Metabolite levels in Staphylococcus aureus RN4220 with and without a micrococcin P1 plasmid and after adaptation (negative-mode flow-injection MS)

The laboratory strain Staphylococcus aureus RN4220 was compared with a transformant carrying plasmid pD4-19, which encodes the biosynthesis of micrococcin P1, a ribosomally made thiopeptide bacteriocin that blocks bacterial protein synthesis. A third strain is that transformant after prolonged passage, which gained a start-codon change in citZ, the gene for citrate synthase, the enzyme that makes citrate at the entry of the TCA cycle. The change yields more full-length CitZ. Cells were grown five hours, matched by optical density, extracted and analysed by flow-injection mass spectrometry with mass-based annotation.

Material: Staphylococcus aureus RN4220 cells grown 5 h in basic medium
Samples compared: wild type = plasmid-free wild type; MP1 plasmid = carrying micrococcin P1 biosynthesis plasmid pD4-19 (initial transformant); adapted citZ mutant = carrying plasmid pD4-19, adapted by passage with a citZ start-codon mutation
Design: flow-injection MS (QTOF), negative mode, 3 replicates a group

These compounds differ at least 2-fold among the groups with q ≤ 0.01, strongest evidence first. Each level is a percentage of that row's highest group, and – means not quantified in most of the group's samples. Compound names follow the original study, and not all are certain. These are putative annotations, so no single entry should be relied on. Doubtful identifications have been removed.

Aspartic acid: wild type = 64, MP1 plasmid = 100, adapted citZ mutant = 19; AMP: wild type = 24, MP1 plasmid = 100, adapted citZ mutant = 43; Citrulline: wild type = 23, MP1 plasmid = 100, adapted citZ mutant = 50; Proline: wild type = 29, MP1 plasmid = 79, adapted citZ mutant = 100; Asparagine: wild type = 67, MP1 plasmid = 100, adapted citZ mutant = 28; Glutamic acid: wild type = 33, MP1 plasmid = 54, adapted citZ mutant = 100; Succinic acid: wild type = 33, MP1 plasmid = 95, adapted citZ mutant = 100; Citric acid: wild type = 52, MP1 plasmid = 41, adapted citZ mutant = 100; Malic acid: wild type = 37, MP1 plasmid = 53, adapted citZ mutant = 100; 2-Oxoglutaric acid: wild type = 47, MP1 plasmid = 43, adapted citZ mutant = 100; Alanine: wild type = 45, MP1 plasmid = 100, adapted citZ mutant = 44; Glycerophosphoglycerol: wild type = 43, MP1 plasmid = 44, adapted citZ mutant = 100.

Citrate, malate, 2-oxoglutarate and glutamate are highest in the adapted citZ strain, in line with stronger TCA-cycle entry. Aspartate, asparagine, AMP, citrulline and alanine instead peak in the initial transformant. Citrate cannot be distinguished from its isomer isocitrate by this method.